Title: Short-chain fatty acids in serum of healthy adults

Serum from healthy volunteers was analysed with a targeted panel of seven short-chain fatty acids. These acids are produced mainly by gut bacteria and reach the blood through the portal circulation. The volunteers were matched by age and sex to patients with clear cell renal cell carcinoma.

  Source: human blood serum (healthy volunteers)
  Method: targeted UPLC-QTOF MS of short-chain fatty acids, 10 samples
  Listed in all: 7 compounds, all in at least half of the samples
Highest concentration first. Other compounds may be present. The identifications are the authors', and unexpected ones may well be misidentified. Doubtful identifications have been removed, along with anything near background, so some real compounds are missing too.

Acetic acid; Isobutyric acid; Propionic acid; Butyric acid; Caproic acid; Valeric acid; Isovaleric acid.

Acetic acid leads the panel. Isobutyric and propionic acids come next, ahead of butyric acid.